Terpene changes from veraison to harvest ripeness in Italia table grape berries (Vitis vinifera)

Berries of the Muscat table grape cultivar Italia were compared at harvest ripeness (EL38) and at the onset of colouring and softening (EL35). Muscat aroma comes mainly from monoterpenes such as linalool and geraniol, which are stored as free volatiles and as glycosides. Free and glycoside-bound terpenes from berry juice were measured together by headspace solid-phase microextraction GC-MS.

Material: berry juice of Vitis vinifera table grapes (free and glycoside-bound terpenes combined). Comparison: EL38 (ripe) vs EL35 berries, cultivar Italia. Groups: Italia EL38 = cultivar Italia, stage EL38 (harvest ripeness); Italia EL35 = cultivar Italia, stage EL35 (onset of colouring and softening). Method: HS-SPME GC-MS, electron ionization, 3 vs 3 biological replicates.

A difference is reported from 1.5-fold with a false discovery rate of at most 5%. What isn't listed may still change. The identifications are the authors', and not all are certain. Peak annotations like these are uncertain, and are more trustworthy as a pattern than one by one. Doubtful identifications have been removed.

Of 20 compounds tested, 16 were higher and none lower in “Italia EL38” than in “Italia EL35”.

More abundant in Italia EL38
Molecule	Fold	Replicates agreeing
cis-Linalool oxide (furanoid)	56×	3/3
cis-beta-Ocimene	47×	3/3
Linalool	32×	3/3
Myrcene	28×	3/3
(E,Z)-Allo-ocimene	26×	3/3
Terpinolene	19×	3/3
alpha-Terpineol	17×	3/3
Terpinen-4-ol	12×	3/3
trans-Linalool oxide (furanoid)	11×	3/3
Allo-ocimene	11×	3/3
Phellandrene	10×	3/3
Limonene	7.6×	3/3
trans-beta-Ocimene	4.9×	3/3
Geraniol	3×	3/3
Nerol	2.4×	3/3
Geranic acid	1.8×	3/3

All changed terpenes rose. Linalool went up about 32-fold and its cis-furanoid oxide about 56-fold, along with large rises in myrcene, cis-beta-ocimene and (E,Z)-allo-ocimene. Geraniol and nerol rose only two- to threefold.